Escherichia coli BW25113 metabolites after one day in stationary phase versus exponential growth on glucose

E. coli K-12 strain BW25113 was grown in M9 minimal medium with glucose and sampled either during exponential growth or 24 hours into stationary phase, after growth had stopped. Entry into stationary phase follows exhaustion of the carbon source and brings broad reprogramming of metabolism. Primary metabolites were quantified by targeted LC-MS/MS against a uniformly 13C-labelled E. coli extract.

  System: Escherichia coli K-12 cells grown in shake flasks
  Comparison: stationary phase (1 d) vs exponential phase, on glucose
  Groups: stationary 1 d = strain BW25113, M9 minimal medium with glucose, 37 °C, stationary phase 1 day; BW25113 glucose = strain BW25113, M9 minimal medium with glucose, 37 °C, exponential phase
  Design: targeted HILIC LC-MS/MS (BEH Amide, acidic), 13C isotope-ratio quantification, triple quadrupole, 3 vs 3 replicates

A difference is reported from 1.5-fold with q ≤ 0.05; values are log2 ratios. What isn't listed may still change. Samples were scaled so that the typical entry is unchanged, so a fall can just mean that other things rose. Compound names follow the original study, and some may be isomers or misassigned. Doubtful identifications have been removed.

Of 67 compounds tested, 25 were higher and 27 lower in “stationary 1 d” than in “BW25113 glucose”.

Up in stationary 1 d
N2-Succinylarginine: +8.0, 3/3 agree; N-(2,3-Dihydroxybenzoyl)serine: +5.8, 3/3 agree; GMP: +4.6, 3/3 agree; Valine: +4.6, 3/3 agree; 2-Isopropylmalic acid: +4.4, 3/3 agree; AMP: +4.4, 3/3 agree; Coenzyme A: +3.9, 3/3 agree; UMP: +3.6, 3/3 agree; Uracil: +3.4, 3/3 agree; cAMP: +3.4, 3/3 agree; Tyrosine: +2.9, 3/3 agree; Guanosine: +2.8, 3/3 agree; Isopropylmaleic acid: +2.8, 3/3 agree; Phosphoenolpyruvic acid: +2.6, 3/3 agree; Shikimate 3-phosphate: +2.5, 3/3 agree; S-Adenosylmethionine: +2.4, 3/3 agree; UDP: +2.4, 3/3 agree; Cytidine: +2.1, 3/3 agree; CMP: +2.1, 3/3 agree; IDP: +1.8, 3/3 agree; Citric acid: +1.7, 3/3 agree; ADP: +1.6, 3/3 agree; Fructose 1,6-bisphosphate: +1.3, 3/3 agree; 4-Hydroxybenzoic acid: +0.9, 3/3 agree; Pyridoxamine 5'-phosphate: +0.9, 3/3 agree.

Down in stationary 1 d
Acetyl-CoA: -5.6, 3/3 agree; Hexose phosphate: -4.9, 3/3 agree; Propionyl-CoA: -4.8, 3/3 agree; Phosphoserine: -4.2, 3/3 agree; N-Acetylornithine: -4.0, 3/3 agree; Succinyl-CoA: -4.0, 3/3 agree; Glutathione disulfide: -3.7, 3/3 agree; S-Adenosylhomocysteine: -3.5, 3/3 agree; O-Acetylserine: -3.3, 3/3 agree; Acetylphosphate: -3.2, 3/3 agree; 5-Carboxyamino-1-(5-phospho-D-ribosyl)imidazole: -3.1, 3/3 agree; Argininosuccinic acid: -3.0, 3/3 agree; 5-Methyltetrahydrofolic acid: -2.9, 3/3 agree; O-Succinylhomoserine: -2.7, 3/3 agree; N-Acetylmuramic acid: -2.7, 3/3 agree; NADPH: -2.7, 3/3 agree; GTP: -2.6, 3/3 agree; Nicotinic acid mononucleotide: -2.4, 3/3 agree.
Adenylosuccinic acid: -2.0, 3/3 agree; ATP: -2.0, 3/3 agree; CTP: -1.9, 3/3 agree; GABA: -1.8, 3/3 agree; Deoxyadenosine: -1.7, 3/3 agree; 6-Phosphogluconic acid: -1.4, 3/3 agree; 3-Carboxy-4-methyl-2-oxopentanoic acid: -1.3, 3/3 agree; NADP+: -1.0, 3/3 agree; UTP: -0.8, 3/3 agree.

Nucleoside monophosphates rise (GMP 24.7x, AMP 20.8x, UMP 11.7x) while the triphosphates fall (GTP 6.1x, ATP 4.1x, CTP 3.7x), a shift toward low energy charge. Acyl-CoAs drop sharply: acetyl-CoA 50x, propionyl-CoA 28x, succinyl-CoA 15.8x. N2-succinylarginine, an intermediate of the arginine succinyltransferase catabolic pathway, rises most (253x).